# Phenylpyruvic acid

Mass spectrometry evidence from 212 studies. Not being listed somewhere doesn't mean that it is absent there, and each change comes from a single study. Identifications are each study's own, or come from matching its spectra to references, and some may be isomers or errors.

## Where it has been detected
- feces (Mus musculus)  22 studies
- blood serum (Mus musculus)  20 studies
- blood plasma (Homo sapiens)  15 studies
- blood serum (Homo sapiens)  14 studies
- feces (Homo sapiens)  12 studies
- colon contents (Mus musculus)  8 studies
- liver (Mus musculus)  7 studies
- cecal contents (Mus musculus)  6 studies
- rumen fluid (Bos taurus)  4 studies
- cecal contents (Gallus gallus)  4 studies
- blood plasma (Mus musculus)  3 studies
- feces (Rattus norvegicus)  3 studies
- cultured cells (Staphylococcus aureus)  3 studies
- rectal contents (Bos taurus)  2 studies
- cultured cells (Escherichia coli)  2 studies
- saliva (Homo sapiens)  2 studies
- intestinal contents (Larimichthys crocea)  2 studies
- intestinal contents (Mus musculus)  2 studies
- urine (Mus musculus)  2 studies
- blood serum (Rattus norvegicus)  2 studies
- cultured cells (Salmonella enterica)  2 studies
- blood serum (Sus scrofa)  2 studies
- bloodstream form (Trypanosoma brucei)  2 studies
- cultured cells (Alexandrium pacificum)  1 study
- leaf (Amaranthus caudatus)  1 study
- leaf (Amaranthus cruentus)  1 study
- leaf (Amaranthus hypochondriacus)  1 study
- feces (Andrias davidianus)  1 study
- root (Arabidopsis thaliana)  1 study
- whole plant (Arabidopsis thaliana)  1 study
- mycelium (Aspergillus fumigatus)  1 study
- polyp (Aurelia coerulea)  1 study
- polyp (Aurelia coerulea with Bacillus paramycoides)  1 study
- fruiting body (Auricularia heimuer)  1 study
- cultured cells (Auxenochlorella pyrenoidosa)  1 study
- cultured cells (Bacteria)  1 study
- midgut (Bombyx mori)  1 study
- whole organism (Bombyx mori)  1 study
- blood serum (Bos taurus)  1 study
- jejunal contents (Bos taurus)  1 study
- mesophyll cells (Brassica napus)  1 study
- rectal contents (Capra hircus)  1 study
- blood serum (Capra hircus)  1 study
- uterus (Capra hircus)  1 study
- feces (Felis catus)  1 study
- ileal contents (Gallus gallus)  1 study
- blood serum (Gallus gallus)  1 study
- subcutaneous adipose tissue (Gallus gallus domesticus)  1 study
- mycelium (Glomerella cingulata)  1 study
- cultured cells (Hannaella zeae)  1 study
- cultured cells (Helicobacter pylori)  1 study
- vagina (Homo sapiens)  1 study
- colostrum (Homo sapiens)  1 study
- platelets (Homo sapiens)  1 study
- sputum (Homo sapiens)  1 study
- patient-derived xenograft tumor (Homo sapiens with Mus musculus)  1 study
- breast tumor (Homo sapiens)  1 study
- meconium (Homo sapiens)  1 study
- SCC13 cells (Homo sapiens)  1 study
- glioblastoma xenograft (Homo sapiens with Mus musculus)  1 study
- ascending aorta (Homo sapiens)  1 study
- pancreas (Homo sapiens)  1 study
- cultured cells (Klebsiella pneumoniae)  1 study
- cultured cells (Komagataella phaffii)  1 study
- feces (Manis javanica with Manis pentadactyla)  1 study
- cultured cells (Mesorhizobium metallidurans)  1 study
- cultured cells (Microcystis aeruginosa)  1 study
- duodenal contents (Mus musculus)  1 study
- jejunal contents (Mus musculus)  1 study
- ileal contents (Mus musculus)  1 study
- feces (Mus musculus with Chlamydia muridarum)  1 study
- colon (Mus musculus)  1 study
- gut contents (Mus musculus)  1 study
- skeletal muscle (Mus musculus)  1 study
- placenta (Mus musculus)  1 study
- fetal serum (Mus musculus)  1 study
- kidney (Mus musculus)  1 study
- leaf (Nicotiana tabacum)  1 study
- cultured cells (Nostoc sp.)  1 study
- blood serum (Oreochromis niloticus)  1 study
- rumen fluid (Ovis aries)  1 study
- colonic contents (Ovis aries)  1 study
- root (Peucedanum praeruptorum)  1 study
- stem (Peucedanum praeruptorum)  1 study
- leaf (Peucedanum praeruptorum)  1 study
- flower (Peucedanum praeruptorum)  1 study
- fruit (Peucedanum praeruptorum)  1 study
- cultured cells (Prochlorococcus marinus)  1 study
- cultured cells (Proteus mirabilis)  1 study
- cultured cells (Pseudomonas aeruginosa)  1 study
- cultured cells (Pseudomonas umsongensis)  1 study
- cecal content (Rattus norvegicus)  1 study
- intestinal contents (Rattus norvegicus)  1 study
- urine (Rattus norvegicus)  1 study
- cultured cells (Saccharomyces cerevisiae)  1 study
- intestine (Seriola dumerili)  1 study
- leaf (Solanum tuberosum)  1 study
- shoot (Solanum tuberosum)  1 study
- cultured cells (Streptococcus pneumoniae)  1 study
- cultured cells (Streptomyces virginiae)  1 study
- cultured cells (Synechococcus sp.)  1 study
- feces (Trachemys scripta elegans)  1 study
- leaf (Zea mays)  1 study
- rhizosphere soil (microbial community with Salix matsudana)  1 study
- compost (microbial community)  1 study
- aerobic granular sludge (microbial community)  1 study
- soil (microbial community with Glycine max)  1 study
- enrichment culture (microbial community)  1 study
- agricultural soil (microbial community)  1 study
- compost (microbial community with Agaricus bisporus)  1 study

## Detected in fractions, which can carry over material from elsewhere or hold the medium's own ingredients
- cultured cells, culture medium (Aspergillus fumigatus)  1 study
- cultured cells, culture medium (Bacillus subtilis)  1 study
- cultured cells, culture medium (Bifidobacterium animalis)  1 study
- cultured cells, outer membrane vesicles (Escherichia coli)  1 study
- culture medium (Escherichia coli)  1 study
- Ect1/E6E7 cells, culture medium (Homo sapiens with Lactobacillus crispatus)  1 study
- cultured cells, culture medium (Lacticaseibacillus rhamnosus)  1 study
- cultured cells, culture medium (Lactobacillus crispatus)  1 study
- cultured cells, culture medium (Lactobacillus plantarum)  1 study
- cultured cells, culture medium (Lactobacillus rhamnosus)  1 study
- cultured cells, outer membrane vesicles (Lactococcus lactis)  1 study
- cultured cells, culture medium (Morganella morganii)  1 study
- cultured cells, culture medium (Proteus mirabilis)  1 study
- cultured cells, culture medium (Providencia stuartii)  1 study
- cultured cells, culture medium (Pseudarthrobacter oxydans)  1 study
- cultured cells, culture medium (Saccharomyces cerevisiae)  1 study
- cultured cells, culture medium (Sphingomonas montis)  1 study

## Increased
- cholecystectomy vs sham operation, 6 weeks after surgery — serum of C57BL/6 mice — 4.9-fold (n=6)
- low florfenicol vs none, both with PLA microplastics — Auxenochlorella pyrenoidosa cells from 60-day co-cultures with lake-water bacteria — 4-fold (n=3)
- uric acid (6400 µmol/L, 48 h) vs MRS medium alone — conditioned MRS medium of Lacticaseibacillus rhamnosus M2b cultures — 2.2-fold (n=6)
- Sphingomonas paucimobilis-conditioned vs uninoculated LB medium — LB broth culture supernatant for Sphingomonas paucimobilis — 56-fold (n=3)
- manganese stress vs untreated — Streptococcus pneumoniae D39 cells grown in chemically defined medium — 2.6-fold (n=6)
- spxB lctO double mutant vs wild type — Streptococcus pneumoniae D39 cells grown in chemically defined medium — 13-fold (n=6)
- inflammatory bowel disease vs healthy controls — human feces — 7-fold (n=43)
- 48 h re-watering vs 96 h PEG-6000 osmotic stress — leaves of Zea mays B73 seedlings — 2.7-fold (n=3)
- postnatal day 9 vs postnatal day 6 — lenses of wild-type C57BL/6J mice — 1.6-fold (n=4)
- PDAC tumor vs non-tumor pancreatic tissue — pancreatic tissue from patients with pancreatic ductal adenocarcinoma — 4.1-fold (n=33)
- co-culture with Bacillus SG15 vs seawater, 32 days — polyps of the moon jellyfish Aurelia coerulea — 2.5-fold (n=6)
- TCDD 10 µg/kg vs sesame oil vehicle (every 4 days, day 26) — urine of female C57BL/6 mice — 2-fold (n=5)
- TCDD 30 µg/kg vs sesame oil vehicle (every 4 days, day 26) — urine of female C57BL/6 mice — 2.3-fold (n=4)

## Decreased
- co-housed with pet store mice (4 weeks) vs specific pathogen-free, BALB/c — blood serum of BALB/c mice — 2.9-fold (n=6)
- intratracheal LPS (8 h) vs saline — serum of male C57BL/6 mice — 2.4-fold (n=5)
- calorie restriction (fasted overnight) vs ad libitum feeding (not fasted) — blood serum of 87-week-old female C57BL/6J mice — 2.3-fold (n=8)
- calorie restriction in two meals (fasted overnight) vs ad libitum feeding (not fasted) — blood serum of 87-week-old female C57BL/6J mice — 1.6-fold (n=8)
- 8 h time-restricted feeding (fasted overnight) vs ad libitum feeding (not fasted) — blood serum of 87-week-old female C57BL/6J mice — 1.9-fold (n=7)
- pvdA deletion vs wild type, both grown with 2.0 mg/L cadmium — cells of Pseudomonas umsongensis strain CR14 — 1.8-fold (n=6)
- human serum vs RPMI medium — Staphylococcus aureus strain BPH2760 cells — 1.7-fold (n=6)
- human serum vs RPMI medium — Staphylococcus aureus strain BPH2819 cells — 2.7-fold (n=6)
- human serum vs RPMI medium — Staphylococcus aureus strain BPH2900 cells — 1.6-fold (n=6)
- human serum vs RPMI medium — Staphylococcus aureus strain BPH2986 cells — 1.7-fold (n=6)
- 30% alcohol (8 weeks) vs no alcohol — duodenal contents of male C57BL/6 mice — 2.1-fold (n=6)
- oral live C. muridarum vs SPG control, day 7 — feces of female C57BL/6J mice — 2.7-fold (n=6)
- live vs heat-inactivated oral C. muridarum, day 7 — feces of female C57BL/6J mice — 1.9-fold (n=6)
- non-absorbable antibiotics vs saline, both after total lung irradiation — feces of mice — 2.6-fold (n=6)
- gefitinib vs untreated, NSCLC model — feces of mice — 2.4-fold (n=3)
- paeonol 50 mg/kg vs vehicle, both with 3% DSS colitis — feces of male BALB/c mice — 1.7-fold (n=7)
- sulfasalazine 500 mg/kg vs vehicle, both with 3% DSS colitis — feces of male BALB/c mice — 3.6-fold (n=8)
- antibiotic treatment vs untreated — feces of female C57BL/6J mice — 2.1-fold (n=8)
- PEG-6000 osmotic stress (48 h) vs before treatment — leaves of Zea mays B73 seedlings — 2-fold (n=3)
- fruiting vs vegetative stage (leaf) — leaves of Peucedanum praeruptorum plants — 3.2-fold (n=3)
- flowering vs vegetative stage (root) — roots of Peucedanum praeruptorum plants — 3.6-fold (n=3)
- fruiting vs vegetative stage (stem) — stems of Peucedanum praeruptorum plants — 9.1-fold (n=3)

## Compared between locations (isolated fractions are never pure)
- stem vs leaf, vegetative stage — Peucedanum praeruptorum — 3-fold higher (n=3)